# cis-3,4-Methyleneheptanoylglycine

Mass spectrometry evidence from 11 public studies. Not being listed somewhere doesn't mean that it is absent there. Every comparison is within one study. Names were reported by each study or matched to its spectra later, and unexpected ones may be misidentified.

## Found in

• blood plasma (Homo sapiens)	6 studies
• blood serum (Homo sapiens)	2 studies
• blood serum (Mus musculus)	2 studies
• urine (Homo sapiens)	1 study
• gastrocnemius muscle (Mus musculus)	1 study
• blood serum (Sus scrofa)	1 study